Butyrate treatment and small molecules in the culture medium of mouse small intestinal epithelial (MSIE) cells

Immortalized mouse small intestinal epithelial cells were cultured for two days with or without 2 mM sodium butyrate. The <3 kDa fraction of the spent medium was then profiled by untargeted liquid chromatography-tandem mass spectrometry. Butyrate is a short-chain fatty acid made by gut bacteria when they ferment dietary fibre. It is a major energy source for colonocytes and also inhibits histone deacetylases, which changes gene expression.

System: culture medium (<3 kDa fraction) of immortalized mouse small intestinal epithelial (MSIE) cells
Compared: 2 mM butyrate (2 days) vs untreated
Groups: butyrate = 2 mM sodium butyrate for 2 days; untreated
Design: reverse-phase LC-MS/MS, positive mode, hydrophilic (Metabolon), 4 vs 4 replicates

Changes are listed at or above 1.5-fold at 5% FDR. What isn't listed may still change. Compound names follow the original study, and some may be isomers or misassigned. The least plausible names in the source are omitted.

Of 103 compounds compared, 1 was higher and 7 lower in “butyrate” than in “untreated”.

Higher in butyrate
N1-Acetylspermidine or N8-Acetylspermidine; 6.5×, 4/4 agree

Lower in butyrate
Deoxycytidine; 2.6×, 4/4 agree
5-Methylcytidine; 1.9×, 4/4 agree
gamma-Glu-Met; 1.7×, 4/4 agree
Glutathione disulfide; 1.7×, 3/3 agree
Cytidine; 1.6×, 4/4 agree
1-Methylnicotinamide; 1.6×, 4/4 agree
Glycerophosphocholine; 1.5×, 4/4 agree

Acetylated spermidine stands out, rising about 6.5-fold in the medium. Acetylation of spermidine is the step by which cells prepare polyamines for export or breakdown. Several nucleosides, including deoxycytidine, cytidine and 5-methylcytidine, were lower in medium from butyrate-treated cells, as were oxidized glutathione and glycerophosphocholine.